== Metabolite changes in the mouse heart after myocardial ischemia-reperfusion (reversed-phase, positive ion mode) ==

Male C57BL/6J mice had a coronary artery briefly occluded and then reperfused, or a sham operation. Tissue from the infarct border zone of injured hearts was compared with sham left ventricle using a targeted reversed-phase panel in positive ion mode. Arginase, an enzyme expressed by some macrophage populations during cardiac repair, converts arginine to ornithine, which can then be turned into polyamines such as putrescine.

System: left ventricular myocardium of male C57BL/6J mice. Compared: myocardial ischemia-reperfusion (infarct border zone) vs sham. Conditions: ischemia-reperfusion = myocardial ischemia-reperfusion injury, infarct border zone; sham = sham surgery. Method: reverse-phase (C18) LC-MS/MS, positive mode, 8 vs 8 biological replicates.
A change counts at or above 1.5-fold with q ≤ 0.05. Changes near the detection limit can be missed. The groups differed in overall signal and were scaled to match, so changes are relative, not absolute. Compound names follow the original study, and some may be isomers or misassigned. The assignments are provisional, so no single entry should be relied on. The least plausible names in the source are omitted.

Of 137 compounds tested, 13 were higher and 26 lower in “ischemia-reperfusion” than in “sham”.

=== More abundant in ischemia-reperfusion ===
Ornithine: 11x, 8/8 agree; Heme: 5.5x, 8/8 agree; MG 18:1: 3.8x, 8/8 agree; Oleoyl ethanolamide: 3.3x, 8/8 agree; Putrescine: 3x, 8/8 agree; Cytosine: 3x, 8/8 agree; Palmitoleoyl ethanolamide: 2.9x, 8/8 agree; 2-Aminoadipic acid: 2.5x, 8/8 agree; CAR 18:0: 2.1x, 8/8 agree; Deoxyadenosine: 1.9x, 8/8 agree; Histamine: 1.9x, 8/8 agree; SPB 18:0;O2: 1.7x, 8/8 agree; Lys-Met: 1.6x, 8/8 agree.

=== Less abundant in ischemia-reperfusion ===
CAR 14:2: 8.2x, 8/8 agree; CAR 3:0: 4.7x, 8/8 agree; Ala-Lys: 4.4x, 8/8 agree; CAR 4:0;OH: 3.6x, 8/8 agree; PC 16:1_18:1: 3.5x, 8/8 agree; Ile-Ser: 3.3x, 8/8 agree; Biotin: 3.1x, 8/8 agree; CAR 8:0: 2.8x, 7/8 agree; CAR 10:0: 2.5x, 7/8 agree; Hippuric acid: 2.3x, 7/8 agree; Thiamine: 2.1x, 8/8 agree; Carnitine: 2x, 8/8 agree; CAR 6:0: 2x, 7/8 agree; PC 16:0_18:0: 2x, 7/8 agree; Guanine: 1.9x, 7/8 agree; Arginine: 1.9x, 7/8 agree; PC 18:0_20:4: 1.8x, 8/8 agree; Ile-His: 1.8x, 7/8 agree; CAR 22:6: 1.8x, 7/8 agree; CAR 5:0;OH: 1.7x, 8/8 agree; Ile-Met: 1.7x, 7/8 agree.
Asn-Leu: 1.7x, 8/8 agree; S-Adenosylmethionine: 1.6x, 7/8 agree; LPC 20:5: 1.6x, 7/8 agree; CAR 5:0: 1.6x, 7/8 agree; LPE P-18:1: 1.6x, 8/8 agree.

Ornithine and putrescine rise while arginine falls, consistent with arginase activity in the healing tissue. Most acylcarnitines, such as CAR 3:0, CAR 8:0 and CAR 14:2, decline (CAR 18:0 rises), in keeping with loss of fatty-acid-oxidizing cardiomyocytes. The sharp rise in heme probably reflects blood or hemorrhage within the injured region.